# Human plasma 60 minutes after a 12.5 g whey protein drink versus water, negative-mode HILIC metabolomics

Overweight Asian Chinese and European Caucasian women with prediabetes each drank, on separate fasted mornings, 280 ml of water or of a beverage containing 12.5 g or 50 g of cow's milk whey protein isolate, and venous plasma was sampled over four hours. Whey protein is rapidly digested and rich in essential and branched-chain amino acids, and it stimulates insulin secretion. Here plasma polar metabolites taken 60 minutes after the low-dose whey drink are compared with those taken at the same time after water.

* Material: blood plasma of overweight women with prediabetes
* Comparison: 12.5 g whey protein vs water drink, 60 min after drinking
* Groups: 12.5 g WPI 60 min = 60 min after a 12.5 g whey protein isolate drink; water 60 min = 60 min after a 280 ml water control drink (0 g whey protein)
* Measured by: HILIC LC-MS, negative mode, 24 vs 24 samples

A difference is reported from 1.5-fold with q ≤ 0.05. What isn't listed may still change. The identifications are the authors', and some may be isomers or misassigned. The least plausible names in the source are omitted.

Of 22 compounds compared, 4 were higher and none lower in “12.5 g WPI 60 min” than in “water 60 min”.

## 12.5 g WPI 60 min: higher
Leucine: 3.5-fold, 24/24 agree, q=3e-21; Tryptophan: 2.2-fold, 24/24 agree, q=2e-15; Methionine: 2-fold, 24/24 agree, q=3e-12; Tyrosine: 1.8-fold, 24/24 agree, q=2e-13.

The compounds that rose are protein-derived amino acids, led by the branched-chain amino acid leucine together with tryptophan, methionine and tyrosine, which fits absorption of amino acids from the ingested whey. Each woman contributed to both groups under a cross-over design, so the comparison is within the same people.